## Amygdalin

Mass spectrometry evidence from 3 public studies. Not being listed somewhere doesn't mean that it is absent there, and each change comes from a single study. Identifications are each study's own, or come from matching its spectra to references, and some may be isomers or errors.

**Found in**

- root (Prunus mume with Prunus persica)	1 study
- root (Prunus mume)	1 study
- stem (Prunus mume)	1 study
- stem (Prunus mume with Prunus persica)	1 study

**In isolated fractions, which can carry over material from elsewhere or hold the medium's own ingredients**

- root, root exudate (Prunus persica)	1 study

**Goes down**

- Prunus mume rootstock vs Prunus persica rootstock, in root graft interface of Prunus mume 'Longyan' grafted plants: 4.2x (n=6)